## Negative-mode LC-MS metabolites in nasal mucus from people with chronic rhinosinusitis and normal smell

Mucus was collected from the middle nasal meatus of patients with chronic rhinosinusitis using an absorbent sponge, then eluted by centrifugation. These patients scored in the normal range on the Sniffin' Sticks olfactory test. The extracts were analysed by reverse-phase ultra-performance liquid chromatography coupled to high-resolution mass spectrometry in negative electrospray mode.

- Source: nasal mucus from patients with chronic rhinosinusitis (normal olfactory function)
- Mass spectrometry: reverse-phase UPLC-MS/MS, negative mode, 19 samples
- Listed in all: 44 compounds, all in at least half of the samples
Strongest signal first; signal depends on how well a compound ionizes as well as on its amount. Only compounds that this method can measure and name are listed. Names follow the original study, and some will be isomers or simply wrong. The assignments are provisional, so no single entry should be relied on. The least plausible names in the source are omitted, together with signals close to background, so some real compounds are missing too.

| metabolite | seen in |
| --- | --- |
| 12,13-EpOME | 19/19 |
| Uric acid | 19/19 |
| LPC 16:0 | 19/19 |
| 9,10,13-TriHOME | 19/19 |
| Uridine | 19/19 |
| LPC 18:0 | 19/19 |
| 9,12,13-TriHOME | 19/19 |
| 15-HETrE | 19/19 |
| LPE 18:0 | 19/19 |
| 17-HDoHE | 19/19 |
| Pseudouridine | 19/19 |
| LPC 18:2 | 19/19 |
| LPC 18:1 | 19/19 |
| 13-HOTrE | 19/19 |
| Isocitric acid | 19/19 |
| 12-HEPE | 19/19 |
| Xanthine | 19/19 |
| LPE 20:4 | 19/19 |
| LPC 20:4 | 19/19 |
| Guanosine | 19/19 |
| Citric acid | 19/19 |
| 15-HEPE | 19/19 |
| Azelaic acid | 19/19 |
| 13,14-Dihydro-15-keto-PGE2 | 19/19 |
| Hypoxanthine | 19/19 |
| Indoxyl sulfate | 19/19 |
| Hydroxyphenyllactic acid | 19/19 |
| GMP | 19/19 |
| 12,13-DiHOME | 19/19 |
| LPC 22:6 | 19/19 |
| LPC 20:3 | 19/19 |
| LPI 20:4 | 19/19 |
| 6-keto-Prostaglandin F1alpha | 19/19 |
| Pantothenic acid | 19/19 |
| Hippuric acid | 19/19 |
| LPC 14:0 | 19/19 |
| IMP | 13/19 |
| Indolelactic acid | 19/19 |
| Xanthosine | 19/19 |
| Tryptophan | 19/19 |
| N-Acetylalanine | 19/19 |
| Arachidonic acid | 19/19 |
| AMP | 17/19 |
| Ala-Trp | 12/19 |

Oxidized linoleic acid products dominate the top of the list, namely 12,13-EpOME and two TriHOME isomers, alongside uric acid and lysophosphatidylcholines. Several other lipid mediators are present further down, including hydroxy derivatives of EPA and DHA and a prostaglandin E2 metabolite. These are consistent with an inflamed airway surface.